# Lipid species in photoreceptor outer segments isolated from adult wild-type zebrafish retina

Photoreceptor outer segments are modified primary cilia, built from stacked membrane discs that hold the visual pigments. Here they were brushed off the flattened retinas of 5-month-old, dark-adapted wild-type zebrafish and enriched on a sucrose gradient to obtain a membrane-rich fraction. These fish were the wild-type siblings of a bbs1 mutant line. Lipids were measured with a targeted LC-MRM panel and quantified against class-matched internal standards.

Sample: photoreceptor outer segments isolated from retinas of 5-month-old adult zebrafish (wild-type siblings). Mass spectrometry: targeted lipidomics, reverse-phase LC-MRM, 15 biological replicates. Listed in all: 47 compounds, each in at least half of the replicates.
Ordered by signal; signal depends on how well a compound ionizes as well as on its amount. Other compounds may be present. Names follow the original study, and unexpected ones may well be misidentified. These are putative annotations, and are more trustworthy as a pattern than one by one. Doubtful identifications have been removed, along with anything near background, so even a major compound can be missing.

| rank | molecule |
| --- | --- |
| 1 | PC 18:0_22:6 |
| 2 | PC 16:0_16:0 |
| 3 | SM 34:1;O2 |
| 4 | PC 16:0_22:6 |
| 5 | PC 16:0_18:1 |
| 6 | SM 36:1;O2 |
| 7 | PC 38:2 |
| 8 | PC 40:5 |
| 9 | PC 37:2 |
| 10 | LPC 18:2 |
| 11 | PC 18:0_18:1 |
| 12 | PC 18:1_22:6 |
| 13 | PC 37:6 |
| 14 | SM 32:1;O2 |
| 15 | PC 39:5 |
| 16 | PC 30:1 |
| 17 | Cer 18:1;O2/24:0 |
| 18 | PC 35:1 |
| 19 | PC 36:0 |
| 20 | PC 37:1 |
| 21 | PC 16:0_18:2 |
| 22 | PC 31:1 |
| 23 | PC 14:0_16:0 |
| 24 | PC 38:3 |
| 25 | PC 33:2 |
| 26 | PI 16:0_22:6 |
| 27 | PC 16:0_16:1 |
| 28 | Cer 18:1;O2/24:1 |
| 29 | PC 16:0_20:5 |
| 30 | LPC 14:0 |
| 31 | PI 40:6 |
| 32 | PC 15:0_16:0 |
| 33 | PC 18:1_18:1 |
| 34 | PC 18:2_22:6 |
| 35 | PC 16:0_20:1 |
| 36 | Cer 18:1;O2/26:1 |
| 37 | PC 18:0_20:4 |
| 38 | PC 16:0_20:2 |
| 39 | PC 18:0_18:2 |
| 40 | PC 18:0_20:2 |
| 41 | LPE 22:6 |
| 42 | PC 18:0_20:1 |
| 43 | PI 38:5 |
| 44 | PC 14:0_18:0 |
| 45 | PC 18:1_18:2 |
| 46 | PC 18:0_18:0 |
| 47 | PC 14:0_22:6 |

Phosphatidylcholines carrying docosahexaenoic acid (22:6) are prominent, led by PC 18:0_22:6, with PC 16:0_22:6 and PC 18:1_22:6 also high. This fits the known enrichment of DHA in outer segment disc membranes. The panel is targeted and dominated by PC species, so abundance comparisons across lipid classes depend on the chosen standards, and the hand-isolated fraction may carry some other retinal material.